Glycerolipids, phospholipids and sphingolipids in serum of people with asymptomatic COVID-19 (positive-mode lipidomics)

Serum was taken from adults with SARS-CoV-2 infection who had no fever or respiratory symptoms. Patients with major comorbidities had been excluded. Lipids were extracted with isopropanol and measured by untargeted reversed-phase LC-MS in positive ion mode, which detects triglycerides, choline phospholipids, cholesteryl esters, sphingomyelins and ceramides.

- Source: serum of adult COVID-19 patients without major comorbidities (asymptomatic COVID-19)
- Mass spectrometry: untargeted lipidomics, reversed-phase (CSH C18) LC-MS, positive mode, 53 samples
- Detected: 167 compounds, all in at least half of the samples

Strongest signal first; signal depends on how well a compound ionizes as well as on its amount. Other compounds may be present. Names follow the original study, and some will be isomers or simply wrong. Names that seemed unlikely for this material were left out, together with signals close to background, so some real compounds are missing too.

- PC 18:1_18:1
- TG 16:0_18:1_18:2
- TG 16:0_18:1_18:3
- TG 16:0_18:1_18:1
- LPC 16:0
- TG 18:1_18:1_18:2
- TG 18:1_18:2_18:2
- TG 18:1_18:1_18:1
- TG 18:2_18:2_18:2
- TG 16:0_18:2_18:3
- CE 18:2
- SM 18:1;O2/24:1
- TG 16:0_16:0_18:2
- TG 16:0_16:0_18:3
- LPC 18:2
- TG 18:0_18:0_18:2
- TG 16:0_16:0_18:1
- SM 18:1;O2/24:2
- TG 16:0_18:0_18:1
- TG 16:0_16:1_18:3
- TG 18:2_18:2_20:3
- LPC 18:1
- TG 14:0_16:0_18:2
- PC 16:0_18:2
- SM 18:1;O2/20:0
- TG 16:0_16:0_16:1
- TG 18:2_18:2_20:4
- PC 16:0_20:4
- TG 14:0_16:0_18:3
- SM 18:1;O2/23:1
- CE 18:1
- PC 16:0_18:1
- LPC 18:0
- LPC 20:4
- TG 18:1_18:1_22:5
- CE 20:4
- TG 18:1_18:1_20:1
- DG 18:1_18:2
- PC 18:0_20:4
- CE 22:6
- CE 18:3
- TG 18:1_18:1_22:6
- TG 18:0_18:0_18:1
- PC 18:1_18:2
- PI 18:0_20:4
- PC 18:0_20:3
- PE P-18:0/20:4
- PE 18:0_20:4
- PC 18:0_18:1
- CE 20:3
- DG 18:2_18:2
- Cer 18:1;O2/24:0
- PE P-16:0/20:4
- DG 16:0_18:2
- PC 18:1_20:4
- LPC 20:3
- LPC 16:1
- PC 16:0_22:6
- DG 18:1_18:1
- PE P-18:1_20:4
- LPC 17:0
- PC O-38:6
- LPC 22:6
- PE P-16:0/22:6
- Hex2Cer 18:1;O2/16:0
- PE 16:0_20:4
- TG 16:0_16:0_18:0
- PE 16:0_22:6
- DG 16:0_18:1
- PE P-18:0/18:2
- LPC O-16:0
- LPC P-16:0
- TG 16:0_16:0_16:0
- LPC 14:0
- PC O-16:0_20:4
- TG 14:0_16:0_16:0
- PC 16:0_16:0
- PC 16:0_22:5
- Cer 18:1;O2/22:0
- LPC 15:0
- PC P-18:0_20:4
- PC 17:0_18:2
- Cer 18:1;O2/24:1
- PE P-16:0_18:2
- LPE 18:2
- TG 14:0_14:0_16:0
- PC 16:0_20:5
- LPC 18:3
- CE 20:5
- LPC 20:2
- PE P-18:0_20:3
- PC O-18:0_20:4
- PC 18:0_20:2
- LPC 22:5
- PC 16:1_18:2
- PC P-16:0_20:4
- PE 18:1_20:4
- PC P-16:0_18:2
- PC 18:1_20:3
- PC 16:0_18:3
- PC 18:0_22:5
- PC O-16:0_18:1
- PC 16:0_22:4
- PC 16:0_16:1
- PC O-16:0/18:2
- LPE 20:4
- GlcCer 18:1;O2/24:0
- PE P-16:0/22:5
- TG 16:0_18:0_18:0
- GlcCer 18:1;O2/22:0
- PC 14:0_18:2
- PC 17:0_20:4
- LPE 16:0
- LPE 18:1
- LPC O-18:0
- PC 17:0_18:1
- Coenzyme Q10
- PI 16:0_20:4
- PC O-16:0_16:0
- PC P-16:0_18:1
- PC 15:0_18:2
- GlcCer 18:1;O2/24:1
- CE 16:0
- PC 18:1_22:6
- PC P-18:0/18:2
- CE 16:1
- Cer 18:0;O2/24:0
- LPE 22:6
- DG 18:0_18:1
- PC P-16:0_16:0
- PE P-16:0_18:1
- PC P-18:1_20:4
- PC P-18:0/18:1
- PE P-18:0_18:1
- PE P-18:0_22:4
- Cer 18:1;O2/20:0
- GlcCer 18:1;O2/16:0
- LPC P-18:0
- Cer 18:0;O2/22:0
- LacCer 18:1;O2/24:1
- PC O-16:0/22:6
- Cer 18:1;O2/16:0
- PC P-18:0/22:6
- DG 16:0_16:1
- DG 16:0_16:0
- PC 16:0_20:3
- PI 18:0_22:6
- PC 15:0_18:1
- Cer 18:1;O2/18:0
- Cer 18:0;O2/24:1
- PC 14:0_16:0
- PC P-16:0_20:3
- CE 18:0
- DG 16:0_18:0
- PC P-16:0/22:6
- PC P-18:0_20:3
- PC O-18:0_18:1
- PC 16:0_17:0
- PC P-16:0/22:5
- LacCer 18:1;O2/24:0
- LPC 20:5
- LPI 20:4
- PC 15:0_16:0
- LPI 18:0
- LPI 18:2
- PC 14:0_16:1
- PC P-16:0/16:1

Triglycerides with palmitate, oleate and linoleate chains, phosphatidylcholines, lysophosphatidylcholines, cholesteryl esters and sphingomyelins dominate the top of the list, as expected for serum lipoproteins. Intensities depend on how well each class ionizes, so rankings across classes are only approximate.